## SHexCer 18:1;O2/16:0

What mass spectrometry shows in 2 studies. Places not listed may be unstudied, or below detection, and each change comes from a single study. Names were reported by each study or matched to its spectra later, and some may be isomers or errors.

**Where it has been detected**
- brain (Mus musculus) [1 study]
- kidney (Mus musculus) [1 study]

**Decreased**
- ischemia-reperfusion injury (45 days) vs uninjured, aged mice [kidneys of male C57BL/6J mice]: 1.5-fold (n=3)
- aged (12 months) vs young (8 weeks), both after ischemia-reperfusion injury [kidneys of male C57BL/6J mice]: 1.9-fold (n=3)